## Intracellular metabolites of osimertinib-treated brain-metastatic H1975 human lung adenocarcinoma cells (negative ion mode)

These are brain-metastatic derivatives of the EGFR-mutant human lung adenocarcinoma line H1975. They carry an empty vector and serve as the control for CRYAB knockdown. The cells were treated with osimertinib, a third-generation EGFR tyrosine kinase inhibitor, and their intracellular metabolites were profiled by reversed-phase LC-MS in negative ion mode. CRYAB (alpha-crystallin B) is a small heat-shock chaperone that the study links to survival of drug-induced senescent persister cells.

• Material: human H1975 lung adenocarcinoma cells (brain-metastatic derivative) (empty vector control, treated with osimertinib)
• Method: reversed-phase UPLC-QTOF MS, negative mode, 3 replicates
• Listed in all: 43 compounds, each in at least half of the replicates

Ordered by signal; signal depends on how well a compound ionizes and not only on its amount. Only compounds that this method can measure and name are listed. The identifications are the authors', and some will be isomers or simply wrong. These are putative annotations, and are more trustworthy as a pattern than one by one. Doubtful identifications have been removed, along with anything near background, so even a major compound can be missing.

| rank | metabolite |
| --- | --- |
| 1 | PE P-16:0/22:6 |
| 2 | PI 38:6 |
| 3 | FA 22:4 |
| 4 | Linoleic acid |
| 5 | Palmitoleic acid |
| 6 | Malic acid |
| 7 | LPE 16:0 |
| 8 | Mannose 6-phosphate |
| 9 | PC 40:7 |
| 10 | Cysteine-glutathione disulfide |
| 11 | Ribose 5-phosphate |
| 12 | PS 16:0_20:4 |
| 13 | IMP |
| 14 | UDP |
| 15 | LPC 16:0 |
| 16 | PS 34:2 |
| 17 | Threonine |
| 18 | ADP |
| 19 | PG 34:3 |
| 20 | N-Acetylglucosamine 6-phosphate |
| 21 | N-Acetylglutamic acid |
| 22 | PA 16:0_18:2 |
| 23 | Phosphoethanolamine |
| 24 | 2-Hydroxyglutaric acid |
| 25 | Cholesterol sulfate |
| 26 | GDP |
| 27 | S-Adenosylhomocysteine |
| 28 | GDP-mannose |
| 29 | Serine |
| 30 | Adenylosuccinic acid |
| 31 | UDP-xylose |
| 32 | Glyceric acid |
| 33 | 6-Phosphogluconic acid |
| 34 | LPC O-16:0 |
| 35 | 2-Phosphoglyceric acid |
| 36 | ADP-ribose |
| 37 | Deoxyinosine |
| 38 | PE 16:1_16:1 |
| 39 | NAD+ |
| 40 | SM 34:1;O2 |
| 41 | Stearoyl-CoA |
| 42 | gamma-Glu-Ala |
| 43 | NADH |

Membrane phospholipids lead the list: an ether-linked (plasmalogen) PE carrying 22:6 and a polyunsaturated PI, followed by free fatty acids such as 22:4, linoleic and palmitoleic acid. Further down are central carbon and nucleotide intermediates, including malate, ribose 5-phosphate, 6-phosphogluconate, IMP, ADP, GDP and the redox cofactors NAD+ and NADH. Ranking reflects signal intensity, which depends on how readily each compound ionizes, so it is not a direct measure of amount.